Small molecules in cultured porcine Sertoli cells, reverse-phase LC-MS positive mode

Untreated pig Sertoli cells in culture were extracted with an acetonitrile-methanol-water mixture and surveyed by untargeted reverse-phase LC-MS in positive ion mode. Sertoli cells are the somatic support cells of the testis that nourish germ cells. Signal intensity reflects ionization efficiency as well as amount.

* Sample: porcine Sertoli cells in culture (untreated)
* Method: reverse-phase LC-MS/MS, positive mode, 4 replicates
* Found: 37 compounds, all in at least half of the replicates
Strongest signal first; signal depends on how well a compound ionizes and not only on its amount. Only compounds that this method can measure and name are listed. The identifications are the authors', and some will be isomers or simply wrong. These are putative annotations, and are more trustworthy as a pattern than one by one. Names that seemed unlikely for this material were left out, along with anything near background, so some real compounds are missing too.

* Glutathione
* Proline
* Nicotinamide
* Pantothenic acid
* Arginine
* 5'-Methylthioadenosine
* Betaine
* Tryptophan
* Sphinganine
* UDP
* Xanthine
* Cholesterol
* Adenosine
* Methionine sulfoxide
* Sphingosine
* Creatinine
* Glutamine
* CAR 16:0
* Uracil
* ADP
* CAR 2:0
* Guanosine
* CAR 3:0
* Taurine
* N-Acetylglucosamine
* Gly-Leu
* 1-Methyladenosine
* Thiamine
* CDP-choline
* AMP
* Succinic acid
* Ornithine
* 4'-Phosphopantothenic acid
* Pyridoxal 5'-phosphate
* NADP+
* N6-Acetyllysine
* N-Acetylneuraminic acid

Glutathione, the main cellular thiol antioxidant, has the strongest signal. Several vitamins and their derivatives appear, including nicotinamide, pantothenic acid, thiamine and pyridoxal 5'-phosphate, as do acylcarnitines and the sphingoid bases sphinganine and sphingosine. Some vitamins may partly reflect the culture medium.